Title: 14,15-EET

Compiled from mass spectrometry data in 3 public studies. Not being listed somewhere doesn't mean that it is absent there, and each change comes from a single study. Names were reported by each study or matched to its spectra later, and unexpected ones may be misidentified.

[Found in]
  HD11 cells (Gallus gallus)	1 study
  blood plasma (Homo sapiens)	1 study
  bronchoalveolar lavage fluid (Mus musculus)	1 study
  bronchoalveolar lavage fluid (Mus musculus with Influenza A virus)	1 study

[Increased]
  72 h of CRRT vs start of CRRT, in survivors, in blood plasma of patients with sepsis-associated acute kidney injury receiving continuous renal replacement therapy: 2.3-fold (n=21)
  influenza PR8 infection, 200 PFU (day 7) vs mock, in bronchoalveolar lavage fluid of C57BL/6 mice: 1.6-fold (n=10)
  influenza PR8 infection (day 3) vs PBS mock, in bronchoalveolar lavage fluid of C57BL/6 mice: 1.7-fold (n=5)
  influenza PR8 infection (day 6) vs PBS mock, in bronchoalveolar lavage fluid of C57BL/6 mice: 8-fold (n=5)
  influenza PR8 infection (day 9) vs PBS mock, in bronchoalveolar lavage fluid of C57BL/6 mice: 6.6-fold (n=5)
  influenza PR8 infection (day 11) vs PBS mock (day 11), in bronchoalveolar lavage fluid of C57BL/6 mice: 2-fold (n=5)
  influenza X31 day 3 vs mock (PBS, day 13), in bronchoalveolar lavage fluid of C57BL/6 mice: 3.6-fold (n=4)
  influenza X31 day 5 vs mock (PBS, day 13), in bronchoalveolar lavage fluid of C57BL/6 mice: 4.6-fold (n=4)
  influenza X31 day 7 vs mock (PBS, day 13), in bronchoalveolar lavage fluid of C57BL/6 mice: 6.7-fold (n=4)
  influenza X31 day 10 vs mock (PBS, day 13), in bronchoalveolar lavage fluid of C57BL/6 mice: 3.8-fold (n=4); this study has 4 more such comparisons
  L. reuteri LR21 treatment vs none, both with LPS, in chicken HD11 macrophage cells: 100-fold (n=5)

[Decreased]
  non-survivors vs survivors, after 72 h of CRRT, in blood plasma of patients with sepsis-associated acute kidney injury receiving continuous renal replacement therapy: 7.1-fold (n=22)